Title: Metabolite differences between fruits and flowers of Oldenlandia diffusa (negative-ion mode)

Oldenlandia diffusa (also called Hedyotis diffusa) is a medicinal herb of the coffee family, Rubiaceae, used in traditional Chinese medicine. Plants were grown in one nursery, and flowers and fruits were collected at flowering; each sample pooled the tissue of six plants. Extracts were measured by widely targeted UPLC-MS/MS in multiple reaction monitoring mode, which quantifies a predefined panel of known plant metabolites. Rubiaceae are known for iridoid glycosides and anthraquinones.

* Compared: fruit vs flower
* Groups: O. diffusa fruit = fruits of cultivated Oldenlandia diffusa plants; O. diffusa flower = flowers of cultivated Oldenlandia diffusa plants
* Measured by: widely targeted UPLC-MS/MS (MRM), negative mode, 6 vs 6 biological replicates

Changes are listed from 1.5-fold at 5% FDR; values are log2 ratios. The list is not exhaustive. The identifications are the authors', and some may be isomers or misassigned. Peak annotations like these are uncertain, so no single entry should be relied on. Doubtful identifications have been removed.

Of 39 compounds compared, 14 were higher and 12 lower in “O. diffusa fruit” than in “O. diffusa flower”.

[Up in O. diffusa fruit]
compound,log2_fold_change,same_direction_in
1-Caffeoyl-beta-D-glucose (tentative),+4.7,6/6
Caffeic acid,+3.6,6/6
Asperulosidic acid methyl ester,+3.0,6/6
2-Hydroxy-3-hydroxymethylanthraquinone,+2.3,6/6
10-O-Caffeoylgeniposidic acid,+2.1,6/6
Deacetylasperuloside,+1.6,6/6
Lucidin,+1.6,6/6
Rubiadin,+1.4,6/6
1-(4-Hydroxybenzoyl)glucose,+1.3,6/6
4-Hydroxybenzoic acid,+1.3,6/6
2-Hydroxy-3-methylanthraquinone,+1.1,6/6
Rutin,+0.9,6/6
Syringic acid,+0.7,6/6
Quinolinic acid,+0.7,6/6

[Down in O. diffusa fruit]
name,log2_fold_change,same_direction_in
Isochlorogenic acid B,-3.7,6/6
1-O-p-Coumaroyl-beta-D-glucose,-2.8,5/5
Kaempferol 3-sophoroside,-2.7,6/6
Ferulic acid (tentative),-2.5,6/6
5-p-Coumaroylquinic acid,-2.5,6/6
Deacetylasperulosidic acid methyl ester,-2.0,6/6
Loganic acid,-1.7,6/6
Geniposidic acid,-1.7,6/6
Monotropein,-1.3,6/6
Isoquercitrin,-1.2,6/6
Cryptochlorogenic acid,-1.0,6/6
Coumaroylquinic acid,-0.8,6/6

Fruits are richer in anthraquinones such as lucidin, rubiadin and 2-hydroxy-3-hydroxymethylanthraquinone, and in caffeic acid and its glucose ester. Flowers carry more hydroxycinnamoylquinic acids such as isochlorogenic acid B and coumaroylquinic acids, and more of some iridoid glycosides such as geniposidic acid, loganic acid and monotropein, while others such as asperulosidic acid methyl ester and deacetylasperuloside are higher in fruits. The same fruit-versus-flower pattern appears in the sister species O. corymbosa, which argues against a sampling artefact.